# SQDG 32:0

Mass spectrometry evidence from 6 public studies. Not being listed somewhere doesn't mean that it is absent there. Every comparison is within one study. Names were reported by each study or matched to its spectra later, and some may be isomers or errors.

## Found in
- cultured cells (Chaetoceros tenuissimus): 1 study
- cultured cells (Chlorella sp.): 1 study
- cultured cells (Gephyrocapsa oceanica): 1 study
- cultured cells (Nostoc sp.): 1 study
- leaf (Solanum lycopersicum): 1 study
- ocean water column (microbial community): 1 study